Title: Lipids of salt-stressed Arabidopsis thaliana arr1 arr10 arr12 seedlings compared with salt-stressed Col-0

The arr1 arr10 arr12 mutant lacks three type-B response regulators, the transcription factors through which cytokinin controls gene expression. It is more tolerant of salt than wild type. Ten-day-old mutant and Col-0 seedlings were moved to half-strength MS agar with 200 mM NaCl for 24 h, and whole seedlings were profiled by positive-mode reverse-phase LC-MS lipidomics.

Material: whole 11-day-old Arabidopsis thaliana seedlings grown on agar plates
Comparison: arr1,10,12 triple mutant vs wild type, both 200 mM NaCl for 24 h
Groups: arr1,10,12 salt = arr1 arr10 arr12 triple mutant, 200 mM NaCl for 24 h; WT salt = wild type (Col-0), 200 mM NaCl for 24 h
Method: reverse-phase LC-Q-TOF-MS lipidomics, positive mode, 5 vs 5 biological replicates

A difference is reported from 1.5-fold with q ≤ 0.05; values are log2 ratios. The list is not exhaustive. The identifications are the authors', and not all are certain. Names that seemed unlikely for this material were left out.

Of 118 compounds tested, 23 were higher and 6 lower in “arr1,10,12 salt” than in “WT salt”.

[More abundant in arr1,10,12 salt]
Metabolite,Log2 ratio
TG 58:3,+5.9
TG 56:3,+3.6
TG 56:4,+3.2
TG 56:6,+2.9
Pheophorbide A,+2.0
TG 50:3,+2.0
TG 52:6,+1.7
LPC 16:0,+1.6
TG 52:5,+1.6
LPC 18:2,+1.5
TG 52:7,+1.5
TG 52:4,+1.1
TG 54:9,+1.0
TG 54:8,+0.9
SQDG 36:5,+0.8
TG 50:2,+0.8
CaGlcSE 16:0,+0.8
SQDG 36:4,+0.7
TG 54:7,+0.7
DG 36:6,+0.7
DGDG 36:4,+0.6
Ubiquinol-9,+0.6

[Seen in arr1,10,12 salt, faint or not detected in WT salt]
Metabolite,Replicates detected
TG 58:4,5/5

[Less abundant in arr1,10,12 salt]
Metabolite,Log2 ratio
Decaprenol,-1.1
MGDG 34:1,-1.0
MGDG 34:2,-1.0
DG 34:1,-0.9
Plastochromanol-8,-0.6
PE 34:1,-0.6

The increases are mostly triacylglycerols, strongest for TG 58:3 and the TG 56 species, whose long acyl chains are typical of seed storage oil. LPC 16:0, LPC 18:2 and pheophorbide a are also higher. Decaprenol, MGDG 34:1, MGDG 34:2 and DG 34:1 are lower.